## Xanthurenic acid

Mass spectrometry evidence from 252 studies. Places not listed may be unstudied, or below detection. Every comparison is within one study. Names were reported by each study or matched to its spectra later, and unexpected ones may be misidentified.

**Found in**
feces (Mus musculus)  41 studies
blood serum (Mus musculus)  32 studies
feces (Homo sapiens)  21 studies
blood plasma (Homo sapiens)  17 studies
urine (Homo sapiens)  13 studies
blood serum (Homo sapiens)  10 studies
blood plasma (Mus musculus)  10 studies
blood serum (Rattus norvegicus)  9 studies
cecal contents (Mus musculus)  8 studies
colon contents (Mus musculus)  8 studies
liver (Mus musculus)  6 studies
cecal contents (Gallus gallus)  5 studies
intestinal contents (Mus musculus)  5 studies
colon (Mus musculus)  4 studies
feces (Rattus norvegicus)  4 studies
feces (Bos taurus)  3 studies
cecal contents (Rattus norvegicus)  3 studies
rumen fluid (Bos taurus)  2 studies
rectal contents (Bos taurus)  2 studies
blood serum (Bos taurus)  2 studies
head (Drosophila melanogaster)  2 studies
brain (Mus musculus)  2 studies
kidney (Mus musculus)  2 studies
blood plasma (Rattus norvegicus)  2 studies
feces (Sus scrofa)  2 studies
colon contents (Sus scrofa)  2 studies
jejunal contents (Anas platyrhynchos)  1 study
feces (Andrias davidianus)  1 study
embryo (Anopheles gambiae)  1 study
hindgut (Apis mellifera)  1 study
abdomen (Apis mellifera)  1 study
taproot (Beta vulgaris)  1 study
hemolymph (Bombus terrestris)  1 study
whole organism (Bombyx mori)  1 study
liver (Bos grunniens)  1 study
blood serum (Bos grunniens)  1 study
rumen fluid (Bos grunniens)  1 study
blood plasma (Canis lupus familiaris)  1 study
feces (Cervus elaphus)  1 study
carcass (Drosophila melanogaster)  1 study
whole body (Drosophila melanogaster)  1 study
feces (Felis catus)  1 study
blood plasma (Gallus gallus)  1 study
blood plasma (Gallus gallus with Mycoplasma synoviae)  1 study
blood serum (Gallus gallus)  1 study
cecum (Gallus gallus)  1 study
jejunal contents (Gallus gallus)  1 study
feces (Gallus gallus)  1 study
colostrum (Homo sapiens)  1 study
dried blood spot (Homo sapiens)  1 study
breast milk (Homo sapiens)  1 study
meconium (Homo sapiens)  1 study
saliva (Homo sapiens)  1 study
SCC13 cells (Homo sapiens)  1 study
ascending aorta (Homo sapiens)  1 study
colorectum (Homo sapiens)  1 study
seed (Medicago truncatula)  1 study
intestinal contents (Micropterus salmoides)  1 study
cecal contents (Mus musculus with Clostridioides difficile)  1 study
lung (Mus musculus)  1 study
ileal contents (Mus musculus)  1 study
feces (Mus musculus with Romboutsia ilealis)  1 study
feces (Mus musculus with Rhizopus microsporus)  1 study
feces (Mus musculus with Limosilactobacillus fermentum)  1 study
heart (Mus musculus)  1 study
feces (Mus musculus with Saccharomyces boulardii)  1 study
intestine (Mus musculus)  1 study
subcutaneous adipose tissue (Mus musculus)  1 study
colonic contents (Mus musculus)  1 study
gut contents (Mus musculus)  1 study
urine (Mus musculus)  1 study
prostate (Mus musculus)  1 study
placenta (Mus musculus)  1 study
fetal serum (Mus musculus)  1 study
liver (Oncorhynchus mykiss)  1 study
grain (Oryza sativa)  1 study
rumen fluid (Ovis aries)  1 study
colonic contents (Ovis aries)  1 study
feces (Ovis aries)  1 study
esophagus (Rattus norvegicus)  1 study
kidney (Rattus norvegicus)  1 study
intestinal contents (Rattus norvegicus)  1 study
urine (Rattus norvegicus)  1 study
feces (Rhinolophus ferrumequinum)  1 study
cultured cells (Saccharomyces cerevisiae)  1 study
intestinal contents (Siniperca chuatsi)  1 study
feces (Taeniopygia guttata)  1 study
pupa (Telenomus remus)  1 study
hindgut (microbial community with Bombus terrestris)  1 study

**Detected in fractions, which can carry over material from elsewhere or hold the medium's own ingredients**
neurovascular unit-on-a-chip, culture medium (Homo sapiens)  1 study
urine, extracellular vesicles (Homo sapiens)  1 study

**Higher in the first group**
blood plasma of mice | lysine-restricted vs normal-lysine diet, both high-fat | 2x (n=7)
blood serum of male C57BL/6 mice | A. muciniphila and L. johnsonii extracellular vesicles vs none, both with ochratoxin A | 2.6x (n=6)
serum of C57BL/6 mice | cholecystectomy vs sham operation, 6 weeks after surgery | 3.5x (n=6)
serum of mice | gefitinib vs untreated, in NSCLC model | 1.6x (n=8)
serum of adult COVID-19 patients without major comorbidities | fatal vs asymptomatic COVID-19 | 3.4x (n=16)
feces of male Sprague-Dawley rats | ANIT-induced cholestasis vs vehicle control | 5.2x (n=6)
intestinal contents of largemouth bass (Micropterus salmoides) | high-fat diet vs control diet | 1.7x (n=6)
left kidneys of male C57BL/6J mice | unilateral ureteral obstruction (14 days) vs sham, Insig1 flox/flox controls | 5.8x (n=5)
left kidneys of male C57BL/6J mice | unilateral ureteral obstruction (14 days) vs sham, proximal tubule Insig1 knockout | 25x (n=5)
urine of female C57BL/6 mice | TCDD 10 µg/kg vs sesame oil vehicle (every 4 days, day 26) | 2.4x (n=5)
urine of female C57BL/6 mice | TCDD 30 µg/kg vs sesame oil vehicle (every 4 days, day 26) | 3.7x (n=4)

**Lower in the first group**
blood plasma of Chinchilla rabbits | Nitroproston vs saline vehicle, 2 min after i.v. injection | 1.5x (n=6)
blood plasma of Chinchilla rabbits | Nitroproston vs saline vehicle, 18 min after i.v. injection | 1.6x (n=6)
human blood plasma | indeterminate chronic Chagas disease vs healthy donors | 1.8x (n=25)
human blood plasma | severe Chagas cardiomyopathy vs healthy donors | 3x (n=10)
blood serum of male C57BL/6 mice | ochratoxin A vs vehicle | 3.7x (n=6)
blood serum of BALB/c mice | co-housed with pet store mice (4 weeks) vs specific pathogen-free, BALB/c | 3.4x (n=6)
blood serum of LPS-treated mice | high-fat diet vs normal diet, both with LPS | 4x (n=6)
serum of mice | gefitinib plus LGG vs gefitinib alone, in NSCLC model | 1.7x (n=8)
embryos laid by blood-fed Anopheles gambiae females | 36-38 h vs 4-6 h after laying, dsGFP control embryos | 2.1x (n=3)
feces of female mice | oncolytic VSVΔ51 injection vs PBS | 3x (n=4)
mature unmilled grains of Asian rice (Oryza sativa) varieties | black rice varieties vs red rice varieties | 1.7x (n=24)
intestinal contents of male C57BL/6J mice | 24 h fasting vs ad libitum feeding | 5.9x (n=5)
liver of 8-week-old Kunming mice | heat stress (39 °C, 10 h/day, 7 days) vs normal temperature, both with saline gavage | 2.7x (n=3)
liver of C57BL/6 mice | postnatal day 56 vs postnatal day 21, vehicle-treated | 2.1x (n=6)
lung tissue of mice | LPS-induced acute lung injury vs PBS | 1.6x (n=10)

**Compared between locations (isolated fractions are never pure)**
Mus musculus | colonic vs duodenal contents, control mice | 13x higher (n=6)